== Flavonoids in Stylosanthes guianensis roots inoculated with Bradyrhizobium versus uninoculated roots in acidic soil ==

Stylosanthes guianensis is a tropical forage legume that forms nitrogen-fixing root nodules with Bradyrhizobium bacteria. Thirty-day-old seedlings were either inoculated with Bradyrhizobium strain LZ3-2 or left uninoculated, then grown in acidic, phosphorus-poor soil. Roots were harvested 60 days after transplanting, and flavonoids were measured with a targeted LC-MS/MS panel in negative ion mode. Legume flavonoids, isoflavonoids in particular, act as signals that switch on rhizobial nodulation genes and also serve as defence compounds.

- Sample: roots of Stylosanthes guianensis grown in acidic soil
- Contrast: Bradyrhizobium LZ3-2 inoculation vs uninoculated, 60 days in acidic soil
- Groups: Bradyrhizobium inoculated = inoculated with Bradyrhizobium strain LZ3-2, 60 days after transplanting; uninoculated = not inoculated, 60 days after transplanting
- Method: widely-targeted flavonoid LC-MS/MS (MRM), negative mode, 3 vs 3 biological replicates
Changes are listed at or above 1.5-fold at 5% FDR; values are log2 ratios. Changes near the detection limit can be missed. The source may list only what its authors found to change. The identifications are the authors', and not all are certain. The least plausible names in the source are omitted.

Of 5 compounds compared, 4 were higher and none lower in “Bradyrhizobium inoculated” than in “uninoculated”.

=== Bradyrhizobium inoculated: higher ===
Compound	Log2 fold change
Liquiritigenin	+1.8
Daidzein	+1.8
Biochanin A	+1.6
Astragalin	+0.6

The compounds that rise with inoculation are mostly isoflavonoids and their precursors: liquiritigenin, daidzein and biochanin A. These belong to the legume-specific branch of flavonoid synthesis that supplies nodulation signals. Inoculated roots probably carry nodules, so part of the difference may come from nodule tissue and not from a change within root cells.